Fecal short-chain fatty acids in rats given podophyllotoxin versus controls

Sprague-Dawley rats received podophyllotoxin at 20 mg/kg/day, and their colonic feces were compared with those of untreated rats. Podophyllotoxin is a plant lignan that binds tubulin and blocks cell division. Its clinical use is limited by toxicity, including kidney damage, which the study links to disturbed gut bacteria. Short-chain fatty acids made by gut microbes were derivatized and measured by targeted tandem mass spectrometry.

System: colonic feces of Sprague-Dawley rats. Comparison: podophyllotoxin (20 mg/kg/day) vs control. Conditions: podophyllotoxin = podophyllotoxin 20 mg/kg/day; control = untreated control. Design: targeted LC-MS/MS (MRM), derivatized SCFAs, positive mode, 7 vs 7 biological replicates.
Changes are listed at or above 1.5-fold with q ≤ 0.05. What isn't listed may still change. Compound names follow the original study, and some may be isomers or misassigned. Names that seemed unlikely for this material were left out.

Of 7 compounds tested, 2 were higher and 3 lower in “podophyllotoxin” than in “control”.

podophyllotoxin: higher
* Isovaleric acid — 2.7×
* Isobutyric acid — 1.7×

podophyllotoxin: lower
* Caproic acid — 13×
* Butyric acid — 4.8×
* Acetic acid — 1.6×

Butyrate, caproate and acetate fall in the treated rats, while the branched-chain acids isovalerate and isobutyrate rise. Branched-chain acids come mainly from bacterial fermentation of leucine and valine, so this points to a shift away from carbohydrate fermentation towards protein fermentation. Treated rats had diarrhea, which may change fecal water content and transit and so affect concentrations.